## PC 42:7

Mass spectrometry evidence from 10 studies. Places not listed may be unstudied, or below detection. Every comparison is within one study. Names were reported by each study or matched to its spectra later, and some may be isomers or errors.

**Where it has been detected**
- liver (Mus musculus) — 2 studies
- heart (Mus musculus) — 2 studies
- intestinal contents (Cyprinus carpio) — 1 study
- blood plasma (Gadus morhua) — 1 study
- foreskin fibroblasts (Homo sapiens) — 1 study
- neuroblastoma PDX-derived organoid cells (Homo sapiens) — 1 study
- blood serum (Homo sapiens) — 1 study
- ovary (Mytilus edulis) — 1 study
- testis (Mytilus edulis) — 1 study

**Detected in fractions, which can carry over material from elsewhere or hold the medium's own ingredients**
- liver, microsomes (Gadus morhua) — 1 study

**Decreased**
- hepatocyte PGC-1α4 overexpression vs Alb-Cre control, females on MASLD diet — liver of female mice fed a high-fat, high-fructose, cholesterol-rich diet — 1.7-fold (n=10)
- hepatocyte PGC-1α4 overexpression vs Alb-Cre control, males on MASLD diet — liver of male mice fed a high-fat, high-fructose, cholesterol-rich diet — 1.5-fold (n=11)

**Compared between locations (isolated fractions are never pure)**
- ovary vs testis — Mytilus edulis — 2.3-fold lower (n=43)